## TG 14:0_14:0_18:1

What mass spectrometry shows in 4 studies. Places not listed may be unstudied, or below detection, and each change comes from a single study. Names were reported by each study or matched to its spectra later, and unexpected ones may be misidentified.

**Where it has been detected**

- cultured cells (Emiliania huxleyi)	1 study
- cultured cells (Emiliania huxleyi with Emiliania huxleyi virus)	1 study
- blood serum (Homo sapiens)	1 study
- blood plasma (Mus musculus)	1 study
- liver (Mus musculus)	1 study
- milk (Mus musculus)	1 study